**Epinephrine**

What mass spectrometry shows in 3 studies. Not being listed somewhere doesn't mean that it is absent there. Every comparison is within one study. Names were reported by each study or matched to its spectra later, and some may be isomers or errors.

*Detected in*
feces (Mus musculus): 1 study

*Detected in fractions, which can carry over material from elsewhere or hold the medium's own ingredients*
neurovascular unit-on-a-chip, culture medium (Homo sapiens): 1 study

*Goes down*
podophyllotoxin (20 mg/kg/day) vs control — serum of Sprague-Dawley rats — 2.1× (n=7)
DSS-induced colitis vs untreated control — feces of adult C57BL/6J mice — 4.2× (n=8)